# Negative-ion lipid profile of mouse osteoclasts differentiated from bone marrow macrophages

Macrophages from mouse bone marrow were grown with M-CSF and then driven to become bone-resorbing osteoclasts by adding RANKL for five days. The cells were harvested and their lipids analysed by reversed-phase liquid chromatography-mass spectrometry in negative ionization mode. This mode favours acidic lipids such as phosphatidylglycerols, phosphatidylinositols and free fatty acids, and also readily detects phosphatidylethanolamines.

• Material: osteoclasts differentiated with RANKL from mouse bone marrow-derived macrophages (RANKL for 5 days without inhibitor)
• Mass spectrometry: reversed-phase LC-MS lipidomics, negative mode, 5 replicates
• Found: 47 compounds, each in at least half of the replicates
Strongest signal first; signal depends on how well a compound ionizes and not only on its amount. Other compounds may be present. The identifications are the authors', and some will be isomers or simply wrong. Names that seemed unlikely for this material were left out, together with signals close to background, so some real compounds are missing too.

• PE O-16:1_22:4
• PE O-18:2_20:4
• PC 16:0_16:1
• PC 16:0_16:0
• FA 20:4
• PG 18:1_18:2
• PE 18:1_18:1
• PG 18:0_18:1
• PE 16:0_18:1
• PC 14:0_16:0
• PC 16:0_18:0
• Palmitic acid
• FA 18:1
• Stearic acid
• PE 18:1_18:2
• PE 16:1_18:1
• FA 22:4
• FA 22:5
• LPE 18:0
• PG 16:0_18:1
• FA 22:6
• LPI 18:0
• FA 20:3
• PI 18:0_18:2
• PE O-16:1_18:2
• FA 18:2
• LPS 18:0
• LPE 18:1
• FA 20:2
• FA 16:1
• LPE 16:0
• LPC 20:4
• FA 20:1
• LPI 20:4
• PE 18:2_18:2
• FA 20:5
• Myristic acid
• Heptadecanoic acid
• LPI 16:0
• LPE 22:6
• LPC 18:2
• Pentadecanoic acid
• FA 24:1
• LPC 20:3
• Arachidic acid
• LPC 14:0
• Lignoceric acid

Ether-linked phosphatidylethanolamines carrying polyunsaturated chains (22:4 and 20:4) give the strongest signals, followed by common saturated and monounsaturated phosphatidylcholines. Among free fatty acids, arachidonic acid (FA 20:4) is the most intense, which is relevant because arachidonate feeds lipoxygenase pathways such as 12-HETE synthesis.